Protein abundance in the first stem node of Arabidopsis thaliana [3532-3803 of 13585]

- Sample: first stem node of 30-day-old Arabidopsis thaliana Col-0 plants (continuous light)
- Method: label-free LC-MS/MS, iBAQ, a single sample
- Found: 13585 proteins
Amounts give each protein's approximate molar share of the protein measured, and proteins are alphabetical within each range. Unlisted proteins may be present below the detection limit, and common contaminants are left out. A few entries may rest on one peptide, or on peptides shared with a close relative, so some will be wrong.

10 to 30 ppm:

| gene | description |
| --- | --- |
| 4CL4 | 4-coumarate--CoA ligase 4 |
| AAE17 | Probable acyl-activating enzyme 17, peroxisomal |
| ABC1K1 | Protein ACTIVITY OF BC1 COMPLEX KINASE 1, chloroplastic |
| ACBP1 | Acyl-CoA-binding domain-containing protein 1 |
| ADF4 | Actin-depolymerizing factor 4 |
| AGD6 | Probable ADP-ribosylation factor GTPase-activating protein AGD6 |
| AL7 | PHD finger protein ALFIN-LIKE 7 |
| ALDH22A1 | Aldehyde dehydrogenase 22A1 |
| AMC1 | Metacaspase-1 |
| AMT1-1 | Ammonium transporter 1 member 1 |
| ANN4 | Annexin D4 |
| APP2 | Aminopeptidase P2 |
| ASP4 | Aspartate aminotransferase, cytoplasmic isozyme 2 |
| At1g03280 | TFIIE-alpha 1 |
| At1g08940 | Phosphoglycerate mutase-like protein AT74H |
| At1g14010 | Transmembrane emp24 domain-containing protein p24delta7 |
| At1g14890 | Plant invertase/pectin methylesterase inhibitor superfamily protein |
| At1g18720 | At1g18720/F6A14_17 |
| At1g20760 | Uncharacterized protein At1g20760 |
| At1g21500 | (thale cress) hypothetical protein |
| At1g26460 | Pentatricopeptide repeat-containing protein At1g26460, mitochondrial |
| At1g27190 | Probable inactive receptor kinase At1g27190 |
| At1g28150 | UPF0426 protein At1g28150, chloroplastic |
| At1g28350 | Tyrosine--tRNA ligase 2, cytoplasmic |
| At1g29850 | Uncharacterized protein |
| At1g47840 | Hexokinase-like 1 protein |
| At1g49975 | AT1G49975 protein |
| At1g56423 | Uncharacterized protein |
| At1g59710 | Actin cross-linking protein (DUF569) |
| At1g59960 | NADP-dependent oxidoreductase domain-containing protein |
| At1g67865 | At1g67862/At1g67862 |
| At1g69250 | Uncharacterized protein |
| At1g71480 | Nuclear transport factor 2 (NTF2) family protein |
| At1g72020 | TonB-dependent heme receptor A |
| At1g72640 | At1g72640 |
| At1g72690 | At1g72690 |
| At1g72880 | AT1G72880 protein |
| At1g73110 | Ribulose bisphosphate carboxylase/oxygenase activase, chloroplastic |
| At1g77540 | Acetyltransferase At1g77540 |
| At1g78915 | At1g78915 |
| At2g03820 | 60S ribosomal export protein NMD3 |
| At2g23390 | Uncharacterized protein |
| At2g25670 | (thale cress) hypothetical protein |
| At2g31725 | (thale cress) hypothetical protein |
| At2g34970 | Translation initiation factor eIF2B subunit epsilon |
| At2g35790 | (thale cress) hypothetical protein |
| At2g35830 | AT2G35830 protein |
| At2g38870 | Protease inhibitor |
| At2g44525 | NADH dehydrogenase [ubiquinone] 1 alpha subcomplex assembly factor 3 |
| At2g45060 | Alanine-tRNA ligase |
| At3g02900 | Low-density receptor-like protein |
| At3g08930 | LIMR family protein At3g08930 |
| At3g09540 | Pectate lyase |
| At3g17770 | At3g17770 |
| At3g18790 | (thale cress) hypothetical protein |
| At3g19320 | Leucine-rich repeat (LRR) family protein |
| At3g23450 | Uncharacterized protein At3g23450 |
| At3g26700 | non-specific serine/threonine protein kinase |
| At3g28720 | (thale cress) hypothetical protein |
| At3g29185 | Uncharacterized protein At3g29185 |
| At3g44190 | FAD/NAD(P)-binding oxidoreductase family protein |
| At3g46220 | E3 UFM1-protein ligase 1 homolog |
| At3g50520 | Phosphoglycerate mutase-like protein 4 |
| At3g51250 | Senescence/dehydration-associated protein At3g51250 |
| At3g53950 | Aldehyde oxidase GLOX |
| At3g57790 | Pectin lyase-like superfamily protein |
| At3g57990 | Uncharacterized protein |
| At3g59980 | (thale cress) hypothetical protein |
| At3g60440 | Phosphoglycerate mutase family protein |
| At3g62310 | Probable pre-mRNA-splicing factor ATP-dependent RNA helicase DEAH2 |
| At4g00780 | MATH domain-containing protein |
| At4g01130 | GDSL esterase/lipase At4g01130 |
| At4g01410 | At4g01410 |
| At4g08310 | AT4G08310 protein |
| At4g09520 | Uncharacterized protein AT4g09520 |
| At4g10050 | Protein phosphatase methylesterase 1 |
| At4g16800 | Probable enoyl-CoA hydratase 2, mitochondrial |
| AT4G17140 |  |
| At4g20840 | Berberine bridge enzyme-like 21 |
| At4g21110 | AT4g21110/F7J7_50 |
| At4g21660 | Spliceosome associated protein-like |
| At4g23470 | PLAC8 family protein |
| At4g24330 | At4g24330 |
| At4g27640 | AT4G27640 protein |
| At4g28480 | DNAJ heat shock family protein |
| At4g29590 | S-adenosyl-L-methionine-dependent methyltransferases superfamily protein |
| At4g31080 | Lunapark zinc ribbon domain-containing protein |
| At4g33760 | Aspartate--tRNA ligase, chloroplastic/mitochondrial |
| At4g38930 | Ubiquitin fusion degradation UFD1 family protein |
| At4g39820 | Uncharacterized protein At4g39820 |
| AT4G39960 |  |
| At5g03345 | Membrane magnesium transporter |
| At5g11340 | Acyl-CoA N-acyltransferases (NAT) superfamily protein |
| At5g11580 | Regulator of chromosome condensation (RCC1) family protein |
| At5g14170 | SWI/SNF complex component SNF12 homolog |
| At5g14720 | Uncharacterized protein At5g14720 |
| At5g18800 | NADH dehydrogenase [ubiquinone] 1 alpha subcomplex subunit 8-B |
| At5g20140 | (thale cress) hypothetical protein |
| At5g23920 | DUF7733 domain-containing protein |
| At5g24460 | Uncharacterized protein |
| At5g27760 | (thale cress) hypothetical protein |
| At5g39090 | Uncharacterized protein |
| At5g40190 | RNA ligase/cyclic nucleotide phosphodiesterase family protein |
| At5g42470 | BRISC and BRCA1-A complex member 2 |
| At5g45020 | AT5g45020/K21C13_21 |
| AT5G47860 |  |
| At5g48440 | FAD-dependent oxidoreductase domain-containing protein 1 |
| At5g53620 | DUF7725 domain-containing protein |
| At5g56590 | Glucan endo-1,3-beta-glucosidase 13 |
| At5g58100 | Transmembrane protein |
| AT5G58740 |  |
| At5g61220 | (thale cress) hypothetical protein |
| At5g64380 | fructose-bisphosphatase |
| At5g66090 | Cell wall integrity/stress response component |
| ATS3B | Embryo-specific protein ATS3B |
| AUX1 | Auxin transporter protein 1 |
| B3GALT14 | Probable beta-1,3-galactosyltransferase 14 |
| BGAL3 | Beta-galactosidase 3 |
| BGLU25 | Probable inactive beta-glucosidase 25 |
| BGLU33 | Beta-glucosidase 33 |
| BIG | Auxin transport protein BIG |
| BON2 | Protein BONZAI 2 |
| BSK2 | Serine/threonine-protein kinase BSK2 |
| CAO | Signal recognition particle 43 kDa protein, chloroplastic |
| CASP | Protein CASP |
| CAX3 | Vacuolar cation/proton exchanger 3 |
| CDC25 | Dual specificity phosphatase Cdc25 |
| CHS | Chalcone synthase |
| CKS2 | Cyclin-dependent kinases regulatory subunit 2 |
| CLC-C | Chloride channel protein CLC-c |
| COG4 | Conserved oligomeric Golgi complex subunit 4 |
| CRTISO | Prolycopene isomerase, chloroplastic |
| CuAOgamma1 | Amine oxidase [copper-containing] gamma 1 |
| CYP706A6 |  |
| CYP71 | Peptidyl-prolyl cis-trans isomerase CYP71 |
| CYP71B26 | Cytochrome P450 71B26 |
| CYP71B28 | Cytochrome P450 71B28 |
| CYP89A9 | Cytochrome P450 89A9 |
| CYP97B3 | Cytochrome P450 97B3, chloroplastic |
| DAD1 | Dolichyl-diphosphooligosaccharide--protein glycosyltransferase subunit DAD1 |
| DAPB3 | Dihydrodipicolinate reductase-like protein CRR1, chloroplastic |
| DEX1 | Protein DEFECTIVE IN EXINE FORMATION 1 |
| DGAT2 | Diacylglycerol O-acyltransferase 2 |
| DRP3A | Dynamin-related protein 3A |
| EMB2761 | Threonine--tRNA ligase, chloroplastic/mitochondrial 2 |
| EMB2769 |  |
| EP3 | Endochitinase EP3 |
| ERD3 | Probable methyltransferase PMT21 |
| ERF1-1 | Eukaryotic peptide chain release factor subunit 1-1 |
| EXO | Protein EXORDIUM |
| FAMT | Farnesoic acid carboxyl-O-methyltransferase |
| FATA | Oleoyl-acyl carrier protein thioesterase 1, chloroplastic |
| FIM5 | Fimbrin-5 |
| FOLB2 | Dihydroneopterin aldolase 2 |
| FTSH4 | ATP-dependent zinc metalloprotease FTSH 4, mitochondrial |
| FYPP1 | Phytochrome-associated serine/threonine-protein phosphatase 1 |
| GB210 | Nuclear pore complex protein GP210 |
| GET3D | ATPase GET3D, chloroplastic |
| GGP3 | Gamma-glutamyl peptidase 3 |
| GRIP | Protein GRIP |
| GRV2 | DnaJ homolog subfamily C GRV2 |
| GSTF11 | Glutathione S-transferase F11 |
| GYRA | DNA gyrase subunit A, chloroplastic/mitochondrial |
| HAG2 | Histone acetyltransferase type B catalytic subunit |
| ILA | Protein ILITYHIA |
| IQD10 | Protein IQ-DOMAIN 10 |
| JMJ30 | Lysine-specific demethylase JMJ30 |
| KOC1 | Protein KINASE OF THE OUTER CHLOROPLAST MEMBRANE 1 |
| KTI1 | Kunitz trypsin inhibitor 1 |
| LACS1 | Long chain acyl-CoA synthetase 1 |
| LPCAT1 | Lysophospholipid acyltransferase 1 |
| LRR1 | Leucine-rich repeat protein 1 |
| LSM5 | Sm-like protein LSM5 |
| LYM3 | LysM domain-containing GPI-anchored protein 3 |
| MES17 | Methylesterase 17 |
| MIA40 | Mitochondrial intermembrane space import and assembly protein 40 homolog |
| MLP329 | MLP-like protein 329 |
| MNS2 | Mannosyl-oligosaccharide 1,2-alpha-mannosidase MNS2 |
| MNS3 | Mannosyl-oligosaccharide 1,2-alpha-mannosidase MNS3 |
| MO2 | Monooxygenase 2 |
| MOCS3 | Adenylyltransferase and sulfurtransferase MOCS3 |
| MSRA3 | Peptide methionine sulfoxide reductase A3 |
| MTV1 | Protein MODIFIED TRANSPORT TO THE VACUOLE 1 |
| NDB1 | External alternative NAD(P)H-ubiquinone oxidoreductase B1, mitochondrial |
| NDC1 | Alternative NAD(P)H-ubiquinone oxidoreductase C1, chloroplastic/mitochondrial |
| ndhJ | NAD(P)H-quinone oxidoreductase subunit J, chloroplastic |
| NMAT2 | Nuclear intron maturase 2, mitochondrial |
| NMT3 | Phosphoethanolamine N-methyltransferase 3 |
| NPF2.10 | Protein NRT1/ PTR FAMILY 2.10 |
| NUDT23 | Nudix hydrolase 23, chloroplastic |
| OVA1 | Methionine--tRNA ligase, chloroplastic/mitochondrial |
| OVA5 | Lysine--tRNA ligase, chloroplastic/mitochondrial |
| PABN2 | Polyadenylate-binding protein 2 |
| PAP18 | Purple acid phosphatase 18 |
| PAS1 | Peptidyl-prolyl cis-trans isomerase PASTICCINO1 |
| PBL11 | Probable serine/threonine-protein kinase PBL11 |
| PDIL5-3 | Protein disulfide-isomerase 5-3 |
| PDLP3 | Plasmodesmata-located protein 3 |
| PDR2 | Probable manganese-transporting ATPase PDR2 |
| PELPK1 | Protein PELPK1 |
| PEX11C | Peroxisomal membrane protein 11C |
| PEX14 | Peroxisomal membrane protein PEX14 |
| PFD1 | Prefoldin subunit 1 |
| PFD6 | Prefoldin subunit 6 |
| PHT2-1 | Inorganic phosphate transporter 2-1, chloroplastic |
| PMAT2 | Phenolic glucoside malonyltransferase 2 |
| POT13 | Potassium transporter 13 |
| PRMT10 | Protein arginine N-methyltransferase PRMT10 |
| PUX5 | Plant UBX domain-containing protein 5 |
| PVA21 | Vesicle-associated protein 2-1 |
| RABA1F | Ras-related protein RABA1f |
| RABA4B | Ras-related protein RABA4b |
| RABA5B | Ras-related protein RABA5b |
| RABD1 | Ras-related protein RABD1 |
| RABE1A | Ras-related protein RABE1a |
| RAF1.1 | Rubisco accumulation factor 1.1, chloroplastic |
| RBOHD | Respiratory burst oxidase homolog protein D |
| RBP47B | Polyadenylate-binding protein RBP47B |
| REIL1 | Cytoplasmic 60S subunit biogenesis factor REI1 homolog 1 |
| RGTA1 | Geranylgeranyl transferase type-2 subunit alpha 1 |
| RPL17 | Large ribosomal subunit protein bL17c |
| RPL24A | Large ribosomal subunit protein eL24z |
| RPN13 | 26S proteasome regulatory subunit RPN13 |
| RPS19 | Small ribosomal subunit protein uS19m |
| rps2 | Small ribosomal subunit protein uS2c |
| SCAMP3 | Secretory carrier-associated membrane protein 3 |
| SCAMP4 | Secretory carrier-associated membrane protein 4 |
| SCD1 | DENN domain and WD repeat-containing protein SCD1 |
| SCD2 | Coiled-coil domain-containing protein SCD2 |
| SCL30 | Serine/arginine-rich SC35-like splicing factor SCL30 |
| SCPL50 | Serine carboxypeptidase-like 50 |
| SEC15B | Exocyst complex component SEC15B |
| SEC23E | Protein transport protein SEC23 E |
| SG1 | protein SLOW GREEN 1, chloroplastic |
| SH3P3 | SH3 domain-containing protein 3 |
| SOT12 | Cytosolic sulfotransferase 12 |
| SR1IP1 | BTB/POZ domain-containing protein SR1IP1 |
| SRK2D | Serine/threonine-protein kinase SRK2D |
| SSRP1 | FACT complex subunit SSRP1 |
| STR10 | Rhodanese-like domain-containing protein 10 |
| SUC1 | Sucrose transport protein SUC1 |
| SYNC3 | Asparagine--tRNA ligase, cytoplasmic 3 |
| TBL24 | Protein trichome birefringence-like 24 |
| TET7 | Tetraspanin-7 |
| TH2 | Bifunctional TH2 protein, mitochondrial |
| TIC21 | Protein TIC 21, chloroplastic |
| TIM22-2 | Chloroplastic import inner membrane translocase subunit TIM22-2 |
| TIM50 | Mitochondrial import inner membrane translocase subunit TIM50 |
| TMN4 | Transmembrane 9 superfamily member 4 |
| TOM2AH2 | Tetraspanin-18 |
| TOPP2 | Serine/threonine-protein phosphatase PP1 isozyme 2 |
| TRM9 | tRNA (carboxymethyluridine(34)-5-O)-methyltransferase |
| TTG1 | Protein TRANSPARENT TESTA GLABRA 1 |
| U2A' | U2 small nuclear ribonucleoprotein A' |
| U2AF65B | Splicing factor U2af large subunit B |
| U2B'' | U2 small nuclear ribonucleoprotein B'' |
| UBA2 | Ubiquitin-activating enzyme E1 2 |
| UBA2A | UBP1-associated protein 2A |
| UBC14 | Ubiquitin-conjugating enzyme E2 14 |
| UBC3 | Ubiquitin-conjugating enzyme E2 3 |
| UBL5 | Ubiquitin-like protein 5 |
| UGT71C4 | Flavonol 3-O-glucosyltransferase UGT71C4 |
| UGT74D1 | UDP-glycosyltransferase 74D1 |
| UGT89A2 | UDP-glycosyltransferase 89A2 |
| UGT89C1 | Flavonol 7-O-rhamnosyltransferase |
| UKL3 | Uridine kinase-like protein 3 |
| UKL4 | Uridine kinase-like protein 4 |
| VHA-a1 | V-type proton ATPase subunit a1 |
| VPS39 | Vacuolar sorting protein 39 |
| VPS41 | Vacuolar protein sorting-associated protein 41 homolog |
| VPS9A | Vacuolar protein sorting-associated protein 9A |
| WPP1 | WPP domain-containing protein 1 |